# Galactosylhydroxylysine

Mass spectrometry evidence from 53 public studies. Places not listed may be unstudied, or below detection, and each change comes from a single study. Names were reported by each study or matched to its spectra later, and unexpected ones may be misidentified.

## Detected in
- blood plasma (Homo sapiens); 9 studies
- blood serum (Mus musculus); 7 studies
- blood serum (Homo sapiens); 6 studies
- urine (Homo sapiens); 5 studies
- liver (Mus musculus); 3 studies
- feces (Homo sapiens); 2 studies
- gastrocnemius muscle (Mus musculus); 2 studies
- quadriceps muscle (Mus musculus); 2 studies
- brain (Mus musculus); 2 studies
- feces (Felis catus); 1 study
- colostrum (Homo sapiens); 1 study
- PC-3M cells (Homo sapiens); 1 study
- skin (Homo sapiens); 1 study
- patient-derived xenograft tumor (Homo sapiens with Mus musculus); 1 study
- breast tumor (Homo sapiens); 1 study
- meconium (Homo sapiens); 1 study
- leukocytes (Homo sapiens); 1 study
- MCF-7 cells (Homo sapiens); 1 study
- glioblastoma xenograft (Homo sapiens with Mus musculus); 1 study
- pancreas (Homo sapiens); 1 study
- Panc 10.05 cells (Homo sapiens); 1 study
- ISE6 cells (Ixodes scapularis); 1 study
- ISE6 cells (Ixodes scapularis with Anaplasma phagocytophilum); 1 study
- ISE6 cells (Ixodes scapularis with Borrelia burgdorferi); 1 study
- ISE6 cells (Ixodes scapularis with Rickettsia buchneri); 1 study
- MSIE cells (Mus musculus); 1 study
- lung (Mus musculus); 1 study
- blood plasma (Mus musculus); 1 study
- lens (Mus musculus); 1 study
- lens fiber cells (Mus musculus); 1 study
- epididymal white adipose tissue (Mus musculus); 1 study
- skeletal muscle (Mus musculus); 1 study
- visceral white adipose tissue (Mus musculus); 1 study
- embryonic stem cells (Mus musculus); 1 study
- prostate (Mus musculus); 1 study
- placenta (Mus musculus); 1 study
- fetal serum (Mus musculus); 1 study
- cerebral cortex (Mus musculus); 1 study
- embryonic fibroblasts (Mus musculus); 1 study
- striatum (Mus musculus); 1 study
- cecal content (Rattus norvegicus); 1 study
- blood serum (Rattus norvegicus); 1 study
- urine (Rattus norvegicus); 1 study
- heart (Sus scrofa); 1 study

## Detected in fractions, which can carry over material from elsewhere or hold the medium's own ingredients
- urine, extracellular vesicles (Homo sapiens); 1 study
- MSIE cells, culture medium (Mus musculus); 1 study

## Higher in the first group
- transplant recipients without GVHD (day 90) vs healthy sibling donors, in human EDTA blood plasma from adults in HLA-identical sibling stem cell transplant pairs: 2.9-fold (n=30)
- transplant recipients at acute GVHD onset vs healthy sibling donors, in human EDTA blood plasma from adults in HLA-identical sibling stem cell transplant pairs: 3.2-fold (n=26)
- primary tolerant transplant recipients vs their healthy sibling donors, in blood plasma of adults: 1.7-fold (n=18)
- stroke ipsilateral vs sham, 2 weeks, in brain tissue (cortex, hippocampus and thalamus) of male C57BL/6J mice: 1.7-fold (n=6)
- stroke ipsilateral vs sham, 4 weeks, in brain tissue (cortex, hippocampus and thalamus) of male C57BL/6J mice: 1.7-fold (n=6)
- stroke ipsilateral vs sham, 8 weeks, in brain tissue (cortex, hippocampus and thalamus) of male C57BL/6J mice: 1.6-fold (n=6)
- PDAC tumor vs non-tumor pancreatic tissue, in pancreatic tissue from patients with pancreatic ductal adenocarcinoma: 2.8-fold (n=33)
- chronic venous ulcer edge vs unwounded skin, in skin biopsies from the lower leg of older human adults: 2.8-fold (n=9)
- chronic kidney disease vs healthy, in human urine: 1.6-fold (n=9)

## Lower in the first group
- acute wound edge day 1 vs unwounded skin, in skin biopsies from the lower leg of older human adults: 1.6-fold (n=13)

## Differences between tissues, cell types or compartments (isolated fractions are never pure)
- ipsilateral vs contralateral hemisphere, 2 weeks after stroke, in brain tissue (cortex, hippocampus and thalamus) of male C57BL/6J mice: 1.5-fold higher (n=6)
- ipsilateral vs contralateral hemisphere, 4 weeks after stroke, in brain tissue (cortex, hippocampus and thalamus) of male C57BL/6J mice: 1.5-fold higher (n=7)